# HexCer 42:1;O2

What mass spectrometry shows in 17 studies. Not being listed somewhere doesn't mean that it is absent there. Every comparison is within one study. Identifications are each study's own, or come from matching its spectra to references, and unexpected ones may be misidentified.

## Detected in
lung (Canis lupus familiaris); 1 study
lung (Canis lupus familiaris with Toxocara canis); 1 study
kidney marrow (Danio rerio); 1 study
skeletal muscle (Homo sapiens); 1 study
heart left ventricle (Homo sapiens); 1 study
blood serum (Homo sapiens); 1 study
breast milk (Homo sapiens); 1 study
blood plasma (Homo sapiens); 1 study
monocyte-derived macrophages (Homo sapiens with Mycobacterium tuberculosis); 1 study
embryonic fibroblasts (Mus musculus); 1 study
striatum (Mus musculus); 1 study
cancer-associated adipocytes (Mus musculus); 1 study
gastrocnemius muscle (Mus musculus); 1 study
C2C12 cells (Mus musculus); 1 study
heart (Mus musculus); 1 study
brown adipose tissue (Mus musculus); 1 study
trigeminal nerve (Mus musculus); 1 study
liver (Mus musculus); 1 study